**Liver metabolites of southern catfish fed 30% Candida utilis in place of fish meal versus a fish-meal diet (negative-mode LC-MS)**

Juvenile southern catfish (Silurus meridionalis) were fed for 56 days either a basal diet with 35% fish meal or a diet in which 30% of that fish meal was replaced by the torula yeast Candida utilis, a single-cell protein source. Livers were analysed by untargeted reverse-phase LC-MS in negative ion mode.

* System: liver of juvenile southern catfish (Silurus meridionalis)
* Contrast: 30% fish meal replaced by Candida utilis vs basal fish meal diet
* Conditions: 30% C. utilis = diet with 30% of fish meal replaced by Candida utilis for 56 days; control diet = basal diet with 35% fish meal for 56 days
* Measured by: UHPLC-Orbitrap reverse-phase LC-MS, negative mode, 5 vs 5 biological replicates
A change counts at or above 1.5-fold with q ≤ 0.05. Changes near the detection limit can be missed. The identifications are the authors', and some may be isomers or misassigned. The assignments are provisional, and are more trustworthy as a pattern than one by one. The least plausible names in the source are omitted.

Of 99 compounds compared, 2 were higher and 2 lower in “30% C. utilis” than in “control diet”.

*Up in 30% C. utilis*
Fumaric acid: 2-fold, 5/5 agree; Malic acid: 1.5-fold, 5/5 agree.

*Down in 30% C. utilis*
Glyceric acid: 2-fold, 5/5 agree; Serine: 1.9-fold, 5/5 agree.

Fumarate and malate from the citric acid cycle rise, whereas glycerate and serine fall. Fish given lower replacement levels show similar shifts, while those at 40% replacement show them only partly.